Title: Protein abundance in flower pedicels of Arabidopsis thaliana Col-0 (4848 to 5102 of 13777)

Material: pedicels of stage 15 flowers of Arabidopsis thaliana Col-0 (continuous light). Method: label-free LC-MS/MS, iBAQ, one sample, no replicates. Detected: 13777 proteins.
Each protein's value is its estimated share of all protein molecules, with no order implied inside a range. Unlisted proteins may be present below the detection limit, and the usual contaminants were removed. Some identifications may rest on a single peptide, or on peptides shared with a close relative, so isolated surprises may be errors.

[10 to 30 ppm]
gene,protein name
3BETAHSD/D1,3beta-hydroxysteroid-dehydrogenase/decarboxylase isoform 1
ABC1K7,"Protein ACTIVITY OF BC1 COMPLEX KINASE 7, chloroplastic"
ABCD1,ABC transporter D family member 1
ACD11,Accelerated cell death 11
ACER,Alkaline ceramidase
AE7,Protein AE7
AFPH2,AFP homolog 2
AGD12,ADP-ribosylation factor GTPase-activating protein AGD12
AHP2,Histidine-containing phosphotransfer protein 2
AKR4C11,Aldo-keto reductase family 4 member C11
ANN3,Annexin D3
AP3M,AP-3 complex subunit mu
ASK1,Shaggy-related protein kinase alpha
At1g01210,DNA-directed RNA polymerase subunit
At1g03030,(thale cress) hypothetical protein
At1g04970,Putative BPI/LBP family protein At1g04970
At1g05205,Hexokinase-1 protein
At1g06010,Basic leucine zipper/W2 domain protein
At1g06350,Delta-9 desaturase-like 4 protein
At1g06360,Delta-9 desaturase-like 5 protein
At1g07210,Small ribosomal subunit protein bS18c
At1g09390,GDSL esterase/lipase At1g09390
At1g11090,(thale cress) hypothetical protein
At1g11905,Endoplasmic reticulum transmembrane protein
At1g13730,At1g13730
At1g14620,Large ribosomal subunit protein mL46
At1g18440,"Peptidyl-tRNA hydrolase, chloroplastic"
At1g20760,Uncharacterized protein At1g20760
At1g20970,Calponin-like domain protein
At1g22800,"Putative methyltransferase At1g22800, mitochondrial"
At1g23170,Uncharacterized protein
At1g30130,At1g30130
At1g33600,Leucine-rich repeat (LRR) family protein
At1g33680,KH domain-containing protein
At1g44920,T12C22.21 protein
At1g48110,Uncharacterized protein At1g48110
At1g48170,Proteasome assembly chaperone
AT1G48550,
At1g50920,Nucleolar GTP-binding protein 1
At1g55265,Uncharacterized protein
At1g61670,Lung seven transmembrane receptor family protein
At1g63210,Transcription elongation factor SPT6-like
At1g68680,At1g68680
AT1G70480,
At1g71070,At1g71070/F23N20_6
At1g72175,E3 ubiquitin-protein ligase RNF170-like protein (DUF 1232)
At1g78140,"Uncharacterized methyltransferase At1g78140, chloroplastic"
At2g01070,Lung seven transmembrane receptor family protein
At2g16710,"Iron-sulfur assembly protein IscA-like 1, mitochondrial"
At2g23940,Transmembrane protein
At2g27140,At2g27140
At2g30930,Expressed protein
At2g31350,"Hydroxyacylglutathione hydrolase 2, mitochondrial"
At2g32850,non-specific serine/threonine protein kinase
At2g33600,CRL2
At2g39805,Protein YIP
At2g41040,"Uncharacterized methyltransferase At2g41040, chloroplastic"
At2g41950,At2g41950/T6D20.26
At2g42320,Uncharacterized protein At2g42320
At2g43720,FAM136A-like protein (DUF842)
At2g44360,Ecotropic viral integration site protein
At2g44870,Expressed protein
AT2G45730,
At2g47060,Probable receptor-like protein kinase At2g47060
At3g01590,glucose-6-phosphate 1-epimerase
At3g01630,Uncharacterized protein At3g01630
At3g03340,Uncharacterized protein At3g03340
At3g04760,"Pentatricopeptide repeat-containing protein At3g04760, chloroplastic"
At3g04930,Probable transcription factor At3g04930
At3g05520,F-actin-capping protein subunit alpha
At3g05760,AT3g05760/F10A16_5
At3g13060,YTH domain-containing family protein
At3g15290,(thale cress) hypothetical protein
At3g17350,non-specific serine/threonine protein kinase
At3g24315,Sec20 C-terminal domain-containing protein
At3g24530,AAA-type ATPase family protein / ankyrin repeat family protein
At3g25940,DNA-directed RNA polymerase subunit
At3g28460,Methyltransferase
At3g51980,Nucleotide exchange factor Fes1 domain-containing protein
AT3G52660,
At3g52760,Protein YIP
At3g56820,AT3g56820/T8M16_150
At4g01040,Chitinase domain-containing protein 1
At4g08280,Glutaredoxin-like protein
At4g12830,AT4g12830/T20K18_180
At4g24175,Uncharacterized protein
At4g31490,Coatomer subunit beta-2
At4g36210,Transmembrane/coiled-coil protein (DUF726)
At4g38420,AT4G38420 protein
At5g02570,Histone H2B.9
At5g09270,(thale cress) hypothetical protein
At5g12190,Splicing factor 3B subunit 6-like protein
AT5G16280,
At5g17165,Late embryogenesis abundant protein At5g17165
At5g19130,GPI transamidase component family protein / Gaa1-like family protein
At5g19230,Uncharacterized GPI-anchored protein At5g19230
At5g21950,Alpha/beta-Hydrolases superfamily protein
At5g22480,Zinc finger ZPR1-type domain-containing protein
At5g35970,AT5G35970 protein
At5g38360,Uncharacterized protein At5g38360
At5g38640,Translation initiation factor eIF2B subunit delta
At5g38990,Probable receptor-like protein kinase At5g38990
At5g55140,Large ribosomal subunit protein uL30m
AT5G56020,
AT5G58740,
AT5G59840,
At5g65250,Transmembrane protein
At5g66090,Cell wall integrity/stress response component
B'GAMMA,Serine/threonine protein phosphatase 2A 59 kDa regulatory subunit B' gamma isoform
BGAL4,Beta-galactosidase 4
BGLU25,Probable inactive beta-glucosidase 25
CBSDUF6,DUF21 domain-containing protein At4g33700
CCR4-2,Carbon catabolite repressor protein 4 homolog 2
CID12,Polyadenylate-binding protein-interacting protein 12
CK1,Probable choline kinase 1
CKA3,Casein kinase II subunit alpha-3
CLC-C,Chloride channel protein CLC-c
CNX3,"Cyclic pyranopterin monophosphate synthase, mitochondrial"
COG8,Conserved oligomeric Golgi complex subunit 8
CPI1,Cycloeucalenol cycloisomerase
CPN60B4,"Chaperonin 60 subunit beta 4, chloroplastic"
CRRSP55,Cysteine-rich repeat secretory protein 55
CSLA9,Glucomannan 4-beta-mannosyltransferase 9
CTF2A,
CTN,Splicing factor Cactin
CuAOgamma2,Amine oxidase [copper-containing] gamma 2
CUTA,"Protein CutA, chloroplastic"
CYP21-2,Peptidyl-prolyl cis-trans isomerase CYP21-2
CYP40,Peptidyl-prolyl cis-trans isomerase CYP40
DDL,FHA domain-containing protein DDL
DEGP9,Protease Do-like 9
DER2.1,Derlin-2.1
DIR19,Dirigent protein 19
DOT2,SART-1 family protein DOT2
DRMH1,Dormancy-associated protein homolog 1
ECA3,"Calcium-transporting ATPase 3, endoplasmic reticulum-type"
ECT1,YTH domain-containing protein ECT1
ELC,Protein ELC
emb1273,
EMB2001,GTP-binding protein At2g22870
FLA16,Fasciclin-like arabinogalactan protein 16
FLA4,Fasciclin-like arabinogalactan protein 4
G6PD2,"Glucose-6-phosphate 1-dehydrogenase 2, chloroplastic"
GAUT4,Probable galacturonosyltransferase 4
GB1,Guanine nucleotide-binding protein subunit beta
GCP3,Gamma-tubulin complex component 3
GRXC3,Glutaredoxin-C3
GSTZ1,Glutathione S-transferase Z1
GT-2,Trihelix transcription factor GT-2
HDA6,Histone deacetylase 6
HMGB1,High mobility group B protein 1
HMGCL,"Hydroxymethylglutaryl-CoA lyase, mitochondrial"
HPR3,Glyoxylate/hydroxypyruvate reductase HPR3
HY2,"Phytochromobilin:ferredoxin oxidoreductase, chloroplastic"
IDN2,Protein INVOLVED IN DE NOVO 2
ILL2,IAA-amino acid hydrolase ILR1-like 2
IMP1B,Mitochondrial ATP-independent inner membrane protease subunit 2
IQD30,Protein IQ-DOMAIN 30
IRX10,"Probable beta-1,4-xylosyltransferase IRX10"
IRX14,"Beta-1,4-xylosyltransferase IRX14"
ISE2,DExH-box ATP-dependent RNA helicase DExH15 chloroplastic
KCS1,3-ketoacyl-CoA synthase 1
KIC,Calcium-binding protein KIC
KIN5D,Kinesin-like protein KIN-5D
KNAT4,Homeobox protein knotted-1-like 4
KOC1,Protein KINASE OF THE OUTER CHLOROPLAST MEMBRANE 1
LAC6,Laccase-6
LCB2a,Long chain base biosynthesis protein 2a
LST8-1,Target of rapamycin complex subunit LST8-1
MED9,Mediator of RNA polymerase II transcription subunit 9
MEE23,Monolignol oxidoreductase AtBBE-like 15
MFDX2,"Adrenodoxin-like protein 2, mitochondrial"
Mge1,"GrpE protein homolog 1, mitochondrial"
MNS3,"Mannosyl-oligosaccharide 1,2-alpha-mannosidase MNS3"
MPK8,Mitogen-activated protein kinase 8
MTP12,Metal tolerance protein 12
ndhT,"NAD(P)H-quinone oxidoreductase subunit T, chloroplastic"
NFD5,Small ribosomal subunit protein mS77 (rPPR2)
NIFU2,"NifU-like protein 2, chloroplastic"
NPF6.4,Protein NRT1/ PTR FAMILY 6.4
NUP205,Nuclear pore complex protein NUP205
NUP85,Nuclear pore complex protein NUP85
OTU5,OVARIAN TUMOR DOMAIN-containing deubiquitinating enzyme 5
PAC,"Protein PALE CRESS, chloroplastic"
PAP18,Purple acid phosphatase 18
PBL27,Serine/threonine-protein kinase PBL27
PCMP-H66,"Pentatricopeptide repeat-containing protein At2g15690, mitochondrial"
PDIL5-3,Protein disulfide-isomerase 5-3
PDLP2,Plasmodesmata-located protein 2
PDPK1,3-phosphoinositide-dependent protein kinase 1
PER63,Peroxidase 63
PES2,"Phytyl ester synthase 2, chloroplastic"
PHT4;4,"Ascorbate transporter, chloroplastic"
PME31,Pectinesterase 31
PME32,Probable pectinesterase/pectinesterase inhibitor 32
PNSB3,"Photosynthetic NDH subunit of subcomplex B 3, chloroplastic"
PNSB5,"Photosynthetic NDH subunit of subcomplex B 5, chloroplastic"
PPCS1,Phosphopantothenate--cysteine ligase 1
PRA1F1,PRA1 family protein F1
PRE2,Transcription factor PRE2
PRS1,"Ribose-phosphate pyrophosphokinase 1, chloroplastic"
PTST,"Protein PTST homolog 3, chloroplastic"
PUX3,Plant UBX domain-containing protein 3
PXC1,Leucine-rich repeat receptor-like protein kinase PXC1
PYRR,"Riboflavin biosynthesis protein PYRR, chloroplastic"
QQT2,GPN-loop GTPase QQT2
RANBPM,Ran-binding protein M homolog
RBL15,Rhomboid-like protein 15
RH14,DEAD-box ATP-dependent RNA helicase 14
RH26,DEAD-box ATP-dependent RNA helicase 26
RH52,DEAD-box ATP-dependent RNA helicase 52
RPI1,Probable ribose-5-phosphate isomerase 1
RPS16-2,Small ribosomal subunit protein bS16m/bS16c
RPS5B,Small ribosomal subunit protein uS7y
RRP41L,Exosome complex component RRP41-like
RRP46,Exosome complex exonuclease RRP46 homolog
RS2Z32,Serine/arginine-rich splicing factor RS2Z32
SCD2,Coiled-coil domain-containing protein SCD2
SCL33,Serine/arginine-rich SC35-like splicing factor SCL33
SDH2-2,"Succinate dehydrogenase [ubiquinone] iron-sulfur subunit 2, mitochondrial"
SEC3A,Exocyst complex component SEC3A
SEH1,Protein SEH1
SIA1,Sialyltransferase-like protein 1
SMC1,Structural maintenance of chromosomes protein 1
SP1L5,Protein SPIRAL1-like 5
SPPL3,Signal peptide peptidase-like 3
SS3,"Starch synthase 3, chloroplastic/amyloplastic"
STL2,Probable glycosyltransferase STELLO2
SWO1,Protein SWOLLEN 1
SYP21,Syntaxin-21
TAF10,Transcription initiation factor TFIID subunit 10
TET3,Tetraspanin-3
TET8,Tetraspanin-8
TFIIB1,Transcription initiation factor IIB-1
TGH,G patch domain-containing protein TGH
THE1,Receptor-like protein kinase THESEUS 1
THO6,THO complex subunit 6
TIN1,Protein TUNICAMYCIN INDUCED 1
TMK3,Receptor-like kinase TMK3
TMN10,Transmembrane 9 superfamily member 10
TMN5,Transmembrane 9 superfamily member 5
TOPP8,Serine/threonine-protein phosphatase PP1 isozyme 8
UBP3,Ubiquitin carboxyl-terminal hydrolase 3
UPL3,E3 ubiquitin-protein ligase UPL3
URT1,UTP:RNA uridylyltransferase 1
UTR6,CMP-sialic acid transporter 3
VIP6,Protein CTR9 homolog
VPS32.1,Vacuolar protein sorting-associated protein 32 homolog 1
VPS54,"Vacuolar protein sorting-associated protein 54, chloroplastic"
VRN1,B3 domain-containing transcription factor VRN1
XDH1,Xanthine dehydrogenase 1
XPT,"Xylulose 5-phosphate/phosphate translocator, chloroplastic"
YAO,U3 snoRNP-associated protein-like YAO
ycf2-A,Protein Ycf2
YSL6,Probable metal-nicotianamine transporter YSL6